**Procyanidin B3**

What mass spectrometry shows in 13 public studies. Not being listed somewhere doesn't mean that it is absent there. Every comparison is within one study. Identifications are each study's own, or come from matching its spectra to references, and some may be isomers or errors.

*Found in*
- needle (Cryptomeria fortunei)  2 studies
- fruit and vegetable juice (Malus domestica with Brassica oleracea with Rubus fruticosus with Citrus aurantiifolia with Zingiber officinale)  2 studies
- leaf (Camellia sinensis)  1 study
- fruit (Fragaria × ananassa)  1 study
- leaf (Kandelia obovata)  1 study
- in vitro shoots (Populus nigra)  1 study
- petal (Rosa chinensis)  1 study
- wine (Vitis vinifera)  1 study
- cane (Vitis vinifera)  1 study
- berry (Vitis vinifera)  1 study

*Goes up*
- hot-water extracts of tea shoots (one bud with three leaves) of Camellia sinensis cultivar Fuding Dabaicha; white tea vs black tea processing: 5-fold (n=6)

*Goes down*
- hot-water extracts of tea shoots (one bud with three leaves) of Camellia sinensis cultivar Fuding Dabaicha; white tea vs green tea processing: 2.8-fold (n=6)
- hot-water extracts of tea shoots (one bud with three leaves) of Camellia sinensis cultivar Fuding Dabaicha; black tea vs green tea processing: 14-fold (n=6)
- hot-water extracts of tea shoots (one bud with three leaves) of Camellia sinensis cultivar Fuding Dabaicha; 12 h withering vs fresh leaves: 1.6-fold (n=3)
- hot-water extracts of tea shoots (one bud with three leaves) of Camellia sinensis cultivar Fuding Dabaicha; 24 h withering vs fresh leaves: 2.2-fold (n=3)
- hot-water extracts of tea shoots (one bud with three leaves) of Camellia sinensis cultivar Fuding Dabaicha; white tea (36 h withering, dried) vs fresh leaves: 2.7-fold (n=3)
- kernels of Chinese chestnut (Castanea mollissima) nuts stored at 2 °C; 6 months vs 0 months of storage at 2 °C, cultivar Yanlong: 6.2-fold (n=3)